## Theasinensin A

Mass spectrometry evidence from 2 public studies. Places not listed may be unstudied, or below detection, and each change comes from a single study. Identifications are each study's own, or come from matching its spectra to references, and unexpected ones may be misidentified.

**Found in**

- leaf (Camellia sinensis); 1 study

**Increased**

- white tea vs green tea processing — hot-water extracts of tea shoots (one bud with three leaves) of Camellia sinensis cultivar Fuding Dabaicha — 20x (n=6)
- black tea vs green tea processing — hot-water extracts of tea shoots (one bud with three leaves) of Camellia sinensis cultivar Fuding Dabaicha — 58x (n=6)

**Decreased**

- white tea vs black tea processing — hot-water extracts of tea shoots (one bud with three leaves) of Camellia sinensis cultivar Fuding Dabaicha — 2.8x (n=6)